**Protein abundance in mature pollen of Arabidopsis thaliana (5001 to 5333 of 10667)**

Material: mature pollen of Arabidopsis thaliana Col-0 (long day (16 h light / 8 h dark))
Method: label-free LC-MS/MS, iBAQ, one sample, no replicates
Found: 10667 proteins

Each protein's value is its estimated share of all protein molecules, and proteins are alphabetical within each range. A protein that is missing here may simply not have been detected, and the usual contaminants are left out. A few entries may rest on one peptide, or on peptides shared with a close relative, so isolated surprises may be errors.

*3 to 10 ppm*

| gene | name |
| --- | --- |
| A3G2XYLT | Anthocyanidin 3-O-glucoside 2'''-O-xylosyltransferase |
| ABCA7 | ABC transporter A family member 7 |
| ABCC3 | ABC transporter C family member 3 |
| ABCI10 | ABC transporter I family member 10 |
| ACA13 | Putative calcium-transporting ATPase 13, plasma membrane-type |
| ACR1 | ACT domain-containing protein ACR1 |
| AGD13 | Probable ADP-ribosylation factor GTPase-activating protein AGD13 |
| AGL16 | Agamous-like MADS-box protein AGL16 |
| AKT5 | Probable potassium channel AKT5 |
| AL1 | PHD finger protein ALFIN-LIKE 1 |
| ALT3 | Acyl-acyl carrier protein thioesterase ATL3, chloroplastic |
| ALY4 | THO complex subunit 4D |
| AN | C-terminal binding protein AN |
| AP180 | Clathrin coat assembly protein AP180 |
| ARPC2A | Actin-related protein 2/3 complex subunit 2A |
| ARPC3 | Actin-related protein 2/3 complex subunit 3 |
| ASK1 | Shaggy-related protein kinase alpha |
| At1g02270 | Uncharacterized calcium-binding protein At1g02270 |
| At1g06060 | LisH and RanBPM domains containing protein |
| At1g06550 | 3-hydroxyisobutyryl-CoA hydrolase-like protein 5 |
| At1g11090 | (thale cress) hypothetical protein |
| At1g11320 | GDSL esterase/lipase |
| At1g11940 | Core-2/I-branching beta-1,6-N-acetylglucosaminyltransferase family protein |
| At1g14620 | Large ribosomal subunit protein mL46 |
| At1g15230 | Uncharacterized protein |
| At1g15790 | F7H2.13 protein |
| At1g17620 | (thale cress) hypothetical protein |
| At1g19110 | Inter-alpha-trypsin inhibitor heavy chain-like protein |
| At1g20370 | F14O10.3 protein |
| At1g20540 | Transducin/WD40 repeat-like superfamily protein |
| At1g22440 | Alcohol dehydrogenase-like 2 |
| AT1G24560 |  |
| At1g25420 | Uncharacterized protein At1g25420 |
| AT1G28530 |  |
| At1g29960 | Peptidase S26 domain-containing protein |
| At1g31530 | Endonuclease/exonuclease/phosphatase family protein |
| At1g33230 | TMPIT-like protein |
| At1g33680 | KH domain-containing protein |
| At1g34630 | At1g34630/F12K21.3 |
| AT1G34770 |  |
| At1g44770 | At1g44770 |
| At1g48110 | Uncharacterized protein At1g48110 |
| At1g53880 | Translation initiation factor eIF2B subunit alpha |
| At1g56000 | FAD/NAD(P)-binding oxidoreductase family protein |
| At1g56700 | Peptidase C15, pyroglutamyl peptidase I-like protein |
| At1g58060 | DExH-box ATP-dependent RNA helicase DExH7, chloroplastic |
| At1g59520 | (thale cress) hypothetical protein |
| At1g62600 | Flavin-containing monooxygenase FMO GS-OX-like 4 |
| At1g64610 | Transducin/WD40 repeat-like superfamily protein |
| At1g67050 | Uncharacterized protein |
| At1g67540 | Transmembrane protein |
| At1g69020 | Prolyl endopeptidase |
| At1g70820 | phosphoglucomutase (alpha-D-glucose-1,6-bisphosphate-dependent) |
| At1g73930 | AT1G73930 protein |
| At1g74220 | Homeobox-like protein |
| At1g75420 | UDP-Glycosyltransferase superfamily protein |
| At1g75560 | CCHC-type domain-containing protein |
| At1g76065 | LYR motif-containing protein 2 |
| At1g80480 | CobW C-terminal domain-containing protein |
| At2g04690 | Pyridoxamine 5'-phosphate oxidase family protein |
| At2g10615 | Uncharacterized protein |
| At2g15590 | Uncharacterized protein |
| At2g21190 | ER lumen protein retaining receptor family protein |
| At2g22690 | At2g22690 |
| At2g23090 | Uncharacterized protein At2g23090 |
| At2g26610 | Transducin family protein / WD-40 repeat family protein |
| At2g27900 | AT2G27900 protein |
| At2g29620 | Uncharacterized protein At2g29620 |
| At2g30700 | GPI-anchored protein |
| At2g33320 | Calcium-dependent lipid-binding (CaLB domain) family protein |
| At2g37160 | Uncharacterized protein At2g37160 |
| At2g39670 | Radical SAM superfamily protein |
| AT2G42450 |  |
| At2g43720 | FAM136A-like protein (DUF842) |
| At2g43945 | Cysteine sulfinate desulfinase/cysteine desulfurase and related enzymes |
| At2g44710 | RNA-binding (RRM/RBD/RNP motifs) family protein |
| At2g44760 | Dihydroorotate dehydrogenase (DUF3598) |
| At2g45990 | Ribosomal RNA small subunit methyltransferase G |
| At2g47850 | Zinc finger CCCH domain-containing protein 32 |
| At3g01560 | Proline-rich receptor-like kinase, putative (DUF1421) |
| At3g02300 | (thale cress) hypothetical protein |
| At3g03320 | ASCH domain-containing protein |
| At3g04470 | Uncharacterized protein At3g04470 |
| At3g05625 | At3g05625 |
| AT3G05990 |  |
| At3g07320 | glucan endo-1,3-beta-D-glucosidase |
| At3g08860 | Alanine--glyoxylate aminotransferase 2 homolog 3, mitochondrial |
| At3g08990 | Protein yippee-like At3g08990 |
| At3g10130 | Heme-binding-like protein At3g10130, chloroplastic |
| At3g12010 | C18orf8 |
| At3g12760 | Defective in cullin neddylation protein |
| AT3G12915 |  |
| At3g14075 | Uncharacterized protein At3g14075 |
| At3g16230 | AT3G16230 protein |
| At3g17430 | Probable sugar phosphate/phosphate translocator At3g17430 |
| At3g19330 | UPF0496 protein At3g19330 |
| At3g19990 | Uncharacterized protein At3g19990 |
| At3g24570 | Peroxisomal membrane 22 kDa (Mpv17/PMP22) family protein |
| At3g25120 | At2g45250 |
| At3g27540 | Beta-1,4-N-acetylglucosaminyltransferase family protein |
| At3g32930 | 6,7-dimethyl-8-ribityllumazine synthase |
| At3g50050 | Uncharacterized protein At3g50050 |
| At3g50380 | Vacuolar protein sorting-associated protein, putative (DUF1162) |
| At3g51350 | Eukaryotic aspartyl protease family protein |
| At3g56210 | ARM repeat superfamily protein |
| AT3G57960 |  |
| AT3G59870 |  |
| At3g60360 | Probable U3 small nucleolar RNA-associated protein 11 |
| At3g60980 | Pentatricopeptide repeat-containing protein At3g60980, mitochondrial |
| AT3G61540 |  |
| At3g61690 | Uncharacterized protein |
| At3g62810 | (thale cress) hypothetical protein |
| At4g00231 | MEE50 |
| At4g00755 | F-box protein At4g00755 |
| At4g01590 | DNA-directed RNA polymerase III subunit |
| At4g02480 | Uncharacterized protein At4g02480 |
| At4g04180 | P-loop containing nucleoside triphosphate hydrolases superfamily protein |
| At4g10300 | (S)-ureidoglycine aminohydrolase cupin domain-containing protein |
| At4g11790 | Uncharacterized protein AT4g11790 |
| At4g12770 | Auxilin-related protein 2 |
| At4g13180 | Uncharacterized protein |
| At4g13710 | Probable pectate lyase 15 |
| At4g14100 | Uncharacterized protein At4g14100 |
| AT4G15020 |  |
| At4g15240 | Uncharacterized protein |
| AT4G16330 |  |
| At4g19900 | Uncharacterized protein At4g19900 |
| At4g27020 | AT4g27020/F10M23_360 |
| At4g31250 | Probable LRR receptor-like serine/threonine-protein kinase At4g31250 |
| At4g31810 | Small ribosomal subunit protein mS47 |
| At4g32600 | (thale cress) hypothetical protein |
| At4g32960 | BRISC and BRCA1-A complex member 1 |
| At4g33140 | AT4g33140/F4I10_70 |
| At4g36210 | Transmembrane/coiled-coil protein (DUF726) |
| At5g02540 | NAD(P)-binding Rossmann-fold superfamily protein |
| At5g04460 | RING/U-box superfamily protein |
| At5g04885 | Uncharacterized protein At5g04885 |
| At5g05360 | At5g05360 |
| At5g06050 | Probable methyltransferase PMT12 |
| At5g09270 | (thale cress) hypothetical protein |
| At5g10630 | Uncharacterized protein At5g10630 |
| AT5G13940 |  |
| At5g14260 | Uncharacterized protein At5g14260 |
| At5g16150 | Plastidic glucose transporter 4 |
| At5g16870 | peptidyl-tRNA hydrolase |
| At5g17570 | TatD related DNase |
| At5g18230 | Uncharacterized protein At5g18230 |
| At5g18940 | At5g18940 |
| At5g20200 | Nucleoporin-like protein |
| At5g22040 | At5g22040 |
| At5g34940 | Heparanase-like protein 3 |
| AT5G40660 |  |
| At5g48960 | HAD-superfamily hydrolase, subfamily IG, 5'-nucleotidase |
| At5g49945 | Uncharacterized protein At5g49945 |
| AT5G50310 |  |
| At5g51220 | Uncharacterized protein At5g51220 |
| AT5G51410 |  |
| AT5G53820 |  |
| At5g54860 | Probable folate-biopterin transporter 4 |
| At5g55670 | (thale cress) hypothetical protein |
| At5g57830 | (thale cress) hypothetical protein |
| At5g62800 | E3 ubiquitin-protein ligase SINA-like 11 |
| AT5G63040 |  |
| ATG18A | Autophagy-related protein 18a |
| ATG18H | Autophagy-related protein 18h |
| ATG5 | Autophagy protein 5 |
| ATP6-2 | ATP synthase subunit a-2 |
| B'GAMMA | Serine/threonine protein phosphatase 2A 59 kDa regulatory subunit B' gamma isoform |
| BGLU31 | Beta-glucosidase 31 |
| BOR6 | Probable boron transporter 6 |
| BPM4 | BTB/POZ and MATH domain-containing protein 4 |
| BRCC36B |  |
| BUB3.1 | Mitotic checkpoint protein BUB3.1 |
| CAR5 | Protein C2-DOMAIN ABA-RELATED 5 |
| CBSX1 | CBS domain-containing protein CBSX1, chloroplastic |
| CBSX6 | CBS domain-containing protein CBSX6 |
| CCS | Copper chaperone for superoxide dismutase, chloroplastic/cytosolic |
| CDKC-2 | Cyclin-dependent kinase C-2 |
| CHI | Endochitinase CHI |
| CHR11 | ISWI chromatin-remodeling complex ATPase CHR11 |
| CHX27 | Cation/H(+) antiporter 27 |
| CKA1 | Casein kinase II subunit alpha-1 |
| CKL11 | Casein kinase 1-like protein 11 |
| clpP1 | Chloroplastic ATP-dependent Clp protease proteolytic subunit 1 |
| CLPP3 | ATP-dependent Clp protease proteolytic subunit 3, chloroplastic |
| CLPP6 | ATP-dependent Clp protease proteolytic subunit 6, chloroplastic |
| CLPR1 | ATP-dependent Clp protease proteolytic subunit-related protein 1, chloroplastic |
| CNGC16 | Probable cyclic nucleotide-gated ion channel 16 |
| CPK24 | Calcium-dependent protein kinase 24 |
| CPK32 | Calcium-dependent protein kinase 32 |
| CPL1 | RNA polymerase II C-terminal domain phosphatase-like 1 |
| CPN60B2 | Chaperonin 60 subunit beta 2, chloroplastic |
| CRK38 | Cysteine-rich receptor-like protein kinase 38 |
| CRRSP38 | Cysteine-rich repeat secretory protein 38 |
| CRWN3 | Protein CROWDED NUCLEI 3 |
| CUL3B | Cullin-3B |
| CYP63 | Peptidyl-prolyl cis-trans isomerase CYP63 |
| DDB1B | DNA damage-binding protein 1b |
| DEGP10 | Protease Do-like 10, mitochondrial |
| DHFS | Dihydrofolate synthetase |
| DLD | D-lactate dehydrogenase [cytochrome], mitochondrial |
| DRMH1 | Dormancy-associated protein homolog 1 |
| EDD1 | Glycine--tRNA ligase, chloroplastic/mitochondrial 2 |
| ELP1 | Elongator complex protein 1 |
| ELP2 | Elongator complex protein 2 |
| ENDO5 | Endonuclease 5 |
| ENODL17 | Early nodulin-like protein 17 |
| EXO70A1 | Exocyst complex component EXO70A1 |
| FAB1B | 1-phosphatidylinositol-3-phosphate 5-kinase FAB1B |
| FAP3 | Fatty-acid-binding protein 3, chloroplastic |
| FUT11 | Glycoprotein 3-alpha-L-fucosyltransferase A |
| GAT1 | Thioredoxin M3, chloroplastic |
| GBF1 | G-box-binding factor 1 |
| GEK1 | D-aminoacyl-tRNA deacylase |
| GFT1 | GDP-fucose transporter 1 |
| GGP3 | Gamma-glutamyl peptidase 3 |
| GOS11 | Golgi SNAP receptor complex member 1-1 |
| GRXS16 | Bifunctional monothiol glutaredoxin-S16, chloroplastic |
| GULLO3 | L-gulonolactone oxidase 3 |
| HCC2 | Protein SCO1 homolog 2, mitochondrial |
| HDT2 | Histone deacetylase HDT2 |
| HMA1 | Probable cadmium/zinc-transporting ATPase HMA1, chloroplastic |
| HOL3 | Probable thiol methyltransferase 2 |
| HRD1A | ERAD-associated E3 ubiquitin-protein ligase HRD1A |
| IMK2 | Probably inactive leucine-rich repeat receptor-like protein kinase IMK2 |
| IMPL1 | Phosphatase IMPL1, chloroplastic |
| INT1 | Inositol transporter 1 |
| IP5P15 | Type II inositol polyphosphate 5-phosphatase 15 |
| IPMS1 | 2-isopropylmalate synthase 1, chloroplastic |
| IPS2 | Inositol-3-phosphate synthase isozyme 2 |
| ISPF | 2-C-methyl-D-erythritol 2,4-cyclodiphosphate synthase, chloroplastic |
| ISPG | 4-hydroxy-3-methylbut-2-en-1-yl diphosphate synthase (ferredoxin), chloroplastic |
| KAS | 3-oxoacyl-[acyl-carrier-protein] synthase, mitochondrial |
| KCS9 | 3-ketoacyl-CoA synthase 9 |
| KIN13B | Kinesin-like protein KIN-13B |
| LBD22 | LOB domain-containing protein 22 |
| LCY1 | Lycopene beta cyclase, chloroplastic |
| LECRK55 | L-type lectin-domain containing receptor kinase V.5 |
| LIG1 | DNA ligase 1 |
| LOX6 | Lipoxygenase 6, chloroplastic |
| LSG1-2 | GTPase LSG1-2 |
| MED18 | Mediator of RNA polymerase II transcription subunit 18 |
| MED20A | Mediator of RNA polymerase II transcription subunit 20a |
| MES16 | pFDCC methylesterase MES16 |
| MES17 | Methylesterase 17 |
| MFP1 | MAR-binding filament-like protein 1 |
| MGD1 | Monogalactosyldiacylglycerol synthase 1, chloroplastic |
| MKRN | E3 ubiquitin-protein ligase makorin |
| MLO9 | MLO-like protein 9 |
| MNS5 | Alpha-mannosidase I MNS5 |
| MYH | Adenine DNA glycosylase |
| MYOB7 | Myosin-binding protein 7 |
| NHL3 | NDR1/HIN1-like protein 3 |
| NHL8 |  |
| NRAMP2 | Metal transporter Nramp2 |
| NUP58 | Nuclear pore complex protein NUP58 |
| OEP21B | Outer envelope pore protein 21B, chloroplastic |
| OFUT13 | O-fucosyltransferase 13 |
| OFUT30 | O-fucosyltransferase 30 |
| OVA5 | Lysine--tRNA ligase, chloroplastic/mitochondrial |
| PAE7 | Pectin acetylesterase 7 |
| PAP28 | Probable inactive purple acid phosphatase 28 |
| PBL11 | Probable serine/threonine-protein kinase PBL11 |
| PER48 | Putative Peroxidase 48 |
| PERK12 | Proline-rich receptor-like protein kinase PERK12 |
| PGPP1 | Phosphatidylglycerophosphate phosphatase 1, chloroplastic/mitochondrial |
| PGR | Protein PGR |
| PILS5 | Protein PIN-LIKES 5 |
| PLC2 | Phosphoinositide phospholipase C 2 |
| PLC7 | Phosphoinositide phospholipase C 7 |
| PLDZETA1 | Phospholipase D zeta 1 |
| PLP3A | Thioredoxin domain-containing protein PLP3A |
| PLR3 | Probable pinoresinol-lariciresinol reductase 3 |
| PNC1 | Peroxisomal adenine nucleotide carrier 1 |
| PRMT3 | Probable protein arginine N-methyltransferase 3 |
| PRP38 | Pre-mRNA-splicing factor 38 |
| PRT6 | E3 ubiquitin-protein ligase PRT6 |
| PSK3 | Phytosulfokines 3 |
| PTI13 | PTI1-like tyrosine-protein kinase 3 |
| PU1 | Pullulanase 1, chloroplastic |
| PUB13 | U-box domain-containing protein 13 |
| RABD1 | Ras-related protein RABD1 |
| RALFL20 | Protein RALF-like 20 |
| RBL15 | Rhomboid-like protein 15 |
| REP | Rab escort protein 1 |
| RFC4 | Replication factor C subunit 4 |
| RH46 | DEAD-box ATP-dependent RNA helicase 46 |
| ROD1 | Phosphatidylcholine:diacylglycerol cholinephosphotransferase 1 |
| RPA1A | Replication protein A 70 kDa DNA-binding subunit A |
| RRF | Ribosome-recycling factor, chloroplastic |
| RRP45B | Exosome complex component RRP45B |
| RRP46 | Exosome complex exonuclease RRP46 homolog |
| RS2Z32 | Serine/arginine-rich splicing factor RS2Z32 |
| S40-7 | Protein S40-7 |
| SAP11 | Zinc finger AN1 and C2H2 domain-containing stress-associated protein 11 |
| SCPL28 | Serine carboxypeptidase-like 28 |
| SCPL7 | Serine carboxypeptidase-like 7 |
| SGR6 | Protein SHOOT GRAVITROPISM 6 |
| SKP1B | SKP1-like protein 1B |
| SPI | Protein SPIRRIG |
| SQE3 | Squalene epoxidase 3 |
| SS4 | Probable starch synthase 4, chloroplastic/amyloplastic |
| STE1 | Delta(7)-sterol-C5(6)-desaturase 1 |
| SUC3 | Sucrose transport protein SUC3 |
| SUMO2 | Small ubiquitin-related modifier 2 |
| TAF15 | Transcription initiation factor TFIID subunit 15 |
| TBL12 | Protein trichome birefringence-like 12 |
| TBL23 | Protein trichome birefringence-like 23 |
| THIM | Hydroxyethylthiazole kinase |
| THO1 | THO complex subunit 1 |
| THO3 | THO complex subunit 3 |
| TIC100 | Protein TIC 100 |
| TIC21 | Protein TIC 21, chloroplastic |
| TIM21 | Probable mitochondrial import inner membrane translocase subunit TIM21 |
| TIP5-1 | Probable aquaporin TIP5-1 |
| TMN5 | Transmembrane 9 superfamily member 5 |
| TOL7 | TOM1-like protein 7 |
| TON1B | Protein TONNEAU 1b |
| TOPP4 | Serine/threonine-protein phosphatase PP1 isozyme 4 |
| TPR2 | Topless-related protein 2 |
| TTL2 | TPR repeat-containing thioredoxin TTL2 |
| TYRAAT1 | Arogenate dehydrogenase 1, chloroplastic |
| UBP15 | Ubiquitin carboxyl-terminal hydrolase 15 |
| UROS | Uroporphyrinogen-III synthase, chloroplastic |
| UTR5B | UDP-galactose/UDP-glucose transporter 5B |
| VIPP1 | Membrane-associated protein VIPP1, chloroplastic |
| VPS35B | Vacuolar protein sorting-associated protein 35B |
| WDL1 | Protein WVD2-like 1 |
| WDS | WD repeat-containing protein WDS homolog |
| WIP1 | WPP domain-interacting protein 1 |
| WVD2 | Protein WAVE-DAMPENED 2 |
| XTH29 | Probable xyloglucan endotransglucosylase/hydrolase protein 29 |
| ZAT2 | Zinc finger protein ZAT2 |